Title: Root metabolites of Nicotiana tabacum under chemical, organic and bio-organic fertilizer (negative ion mode)

Tobacco was grown in rhizoboxes with chemical fertilizer alone, chemical plus organic fertilizer, or chemical plus a bio-organic fertilizer. The bio-organic fertilizer was amended with an Aspergillus strain, isolated from tobacco rhizosphere for its antagonism to pathogens. Washed roots were extracted with aqueous methanol and analysed by widely targeted LC-MS/MS.

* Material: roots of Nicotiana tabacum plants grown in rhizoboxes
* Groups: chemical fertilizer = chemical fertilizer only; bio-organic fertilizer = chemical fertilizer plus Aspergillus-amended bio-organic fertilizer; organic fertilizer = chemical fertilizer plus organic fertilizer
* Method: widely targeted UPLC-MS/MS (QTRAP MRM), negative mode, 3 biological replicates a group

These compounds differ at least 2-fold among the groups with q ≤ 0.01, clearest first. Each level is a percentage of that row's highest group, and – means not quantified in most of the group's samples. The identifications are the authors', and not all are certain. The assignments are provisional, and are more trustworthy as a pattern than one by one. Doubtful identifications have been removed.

* Protocatechuic acid (tentative) — chemical fertilizer = 3, bio-organic fertilizer = 3, organic fertilizer = 100
* N-Caffeoylputrescine — chemical fertilizer = 11, bio-organic fertilizer = 100, organic fertilizer = 45
* cis-Aconitic acid — chemical fertilizer = 12, bio-organic fertilizer = 100, organic fertilizer = 85
* Jasmonic acid — chemical fertilizer = 100, bio-organic fertilizer = 29, organic fertilizer = 18
* Tryptophan — chemical fertilizer = 100, bio-organic fertilizer = 28, organic fertilizer = 23
* Citric acid — chemical fertilizer = 19, bio-organic fertilizer = 100, organic fertilizer = 96
* Phe-Val — chemical fertilizer = 24, bio-organic fertilizer = 100, organic fertilizer = 82
* 2-Oxoglutaric acid — chemical fertilizer = 29, bio-organic fertilizer = 89, organic fertilizer = 100
* MGMG 18:2 — chemical fertilizer = 100, bio-organic fertilizer = 40, organic fertilizer = 53
* Jasmonoylisoleucine — chemical fertilizer = 100, bio-organic fertilizer = 35, organic fertilizer = 43
* Isochlorogenic acid B — chemical fertilizer = 48, bio-organic fertilizer = 100, organic fertilizer = 38
* Ferulic acid 4-O-glucoside — chemical fertilizer = 100, bio-organic fertilizer = 82, organic fertilizer = 39
* Glucose (tentative) — chemical fertilizer = 100, bio-organic fertilizer = 49, organic fertilizer = 42
* Gluconic acid — chemical fertilizer = 100, bio-organic fertilizer = 46, organic fertilizer = 55
* LPC 18:2 (tentative) — chemical fertilizer = 100, bio-organic fertilizer = 45, organic fertilizer = 70

The TCA-cycle intermediates citric, cis-aconitic and 2-oxoglutaric acid are lowest with chemical fertilizer alone and similar under both organic amendments. Jasmonic acid and jasmonoyl-isoleucine are highest with chemical fertilizer alone. Protocatechuic acid stands out as rising only under plain organic fertilizer.